## JTC801 versus untreated human SW1990 pancreatic cancer cells: positive-mode lipids

SW1990 pancreatic cancer cells were given 3.5 µM JTC801 for 12 hours and compared with untreated cells. JTC801 triggers alkaliptosis, a regulated cell death driven by intracellular alkalinization and impaired lysosomal function. The study links alkaliptosis to changes in cholesterol handling between the endoplasmic reticulum and lysosomes. Lipids were profiled by reverse-phase LC-MS/MS in positive mode.

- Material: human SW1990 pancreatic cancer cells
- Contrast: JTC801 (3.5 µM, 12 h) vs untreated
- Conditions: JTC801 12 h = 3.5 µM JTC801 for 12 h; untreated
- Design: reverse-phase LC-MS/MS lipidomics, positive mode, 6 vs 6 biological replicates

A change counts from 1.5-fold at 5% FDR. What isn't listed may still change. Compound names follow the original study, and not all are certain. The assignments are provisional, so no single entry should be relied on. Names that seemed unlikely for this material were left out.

Of 127 compounds tested, 4 were higher and 24 lower in “JTC801 12 h” than in “untreated”.

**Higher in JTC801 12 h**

| metabolite | fold | same direction in |
| --- | --- | --- |
| Cer 18:1;O2/14:0 | 1.8× | 6/6 |
| Hex2Cer 18:1;O2/24:0 | 1.6× | 6/6 |
| Cer 18:1;O2/16:0 | 1.6× | 6/6 |
| PC 18:0_22:6 | 1.6× | 6/6 |

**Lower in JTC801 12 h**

| metabolite | fold | same direction in |
| --- | --- | --- |
| SPB 18:1;O2 | 6.3× | 6/6 |
| BMP 22:6_22:6 | 5.4× | 6/6 |
| BMP 18:1_22:6 | 3.6× | 6/6 |
| TG 16:1_18:1_18:2 | 3.5× | 6/6 |
| TG 16:1_16:1_18:1 | 3.1× | 6/6 |
| LPC 16:0 | 2.8× | 5/5 |
| TG 16:0_18:1_20:4 | 2.8× | 6/6 |
| SPB 18:0;O2 | 2.8× | 6/6 |
| CAR 5:0 | 2.7× | 6/6 |
| BMP 16:0_22:6 | 2.6× | 6/6 |
| TG 16:1_18:1_18:1 | 2.5× | 6/6 |
| TG 16:0_16:1_18:2 | 2.4× | 6/6 |
| TG 16:0_16:1_16:1 | 2.2× | 6/6 |
| TG 18:1_18:1_18:2 | 2.1× | 6/6 |
| TG 16:0_18:2_18:2 | 2.1× | 6/6 |
| TG 16:0_16:1_18:1 | 2× | 6/6 |
| LPE 22:6 | 2× | 6/6 |
| TG 16:0_16:0_20:4 | 1.9× | 6/6 |
| TG 18:1_18:1_18:1 | 1.7× | 6/6 |
| LPE 20:4 | 1.6× | 6/6 |
| Carnitine | 1.6× | 6/6 |
| LPC 20:3 | 1.6× | 6/6 |
| TG 14:0_16:1_18:1 | 1.5× | 6/6 |

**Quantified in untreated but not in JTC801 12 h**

| compound | replicates detected |
| --- | --- |
| PC O-18:1_18:2 | 6/6 |

Many triacylglycerol species are lower after treatment. So are several bis(monoacylglycero)phosphates, a lipid class enriched in late endosomal and lysosomal membranes, and free sphingoid bases. A few ceramides are modestly higher. Treated cells are committed to dying, so some of these shifts may reflect general stress rather than a specific pathway. The study describes three independent harvests per condition, so the six replicates per group likely include repeat measurements.